# Metabolites of mouse peritoneal macrophages after antibody staining, FACS sorting, or both (CE-MS)

Macrophages were drawn into the peritoneal cavity of C57BL/6 mice by thioglycollate injection and collected by lavage. Portions of the same cell harvest were either snap-frozen directly, Fc-blocked and stained with a fluorescent anti-CD45 antibody, passed unstained through a fluorescence-activated cell sorter, or stained and then sorted. The whole population was collected during sorting without gating on subsets, so any difference comes from the handling itself. Small polar metabolites were measured by capillary electrophoresis-mass spectrometry and named by accurate mass, so identities are putative.

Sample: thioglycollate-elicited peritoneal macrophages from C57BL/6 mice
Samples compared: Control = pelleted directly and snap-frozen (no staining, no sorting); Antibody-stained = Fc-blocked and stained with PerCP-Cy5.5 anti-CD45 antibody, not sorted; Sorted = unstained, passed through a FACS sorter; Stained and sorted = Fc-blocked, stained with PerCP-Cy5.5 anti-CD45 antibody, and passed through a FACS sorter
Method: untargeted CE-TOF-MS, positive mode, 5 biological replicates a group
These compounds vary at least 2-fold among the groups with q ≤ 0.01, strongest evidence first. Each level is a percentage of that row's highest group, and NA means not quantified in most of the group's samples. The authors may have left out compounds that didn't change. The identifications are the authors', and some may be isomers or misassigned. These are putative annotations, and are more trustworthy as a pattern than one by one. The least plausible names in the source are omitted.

Name,Control,Antibody-stained,Sorted,Stained and sorted
Glutathione disulfide,100,41,39,21
Citrulline,100,55,28,29
CAR 2:0,100,54,51,32
Methionine,36,79,97,100
N-Acetylneuraminic acid,100,80,68,38

Glutathione disulfide, acetylcarnitine and N-acetylneuraminic acid are highest in directly frozen cells and fall stepwise with added handling, lowest after staining plus sorting. Citrulline also falls with handling and is lowest in the sorted groups. Methionine runs the opposite way, lowest in controls and highest in the sorted groups. Sorting also adds time in buffer and extra washes, so these shifts reflect the whole procedure and not only passage through the nozzle.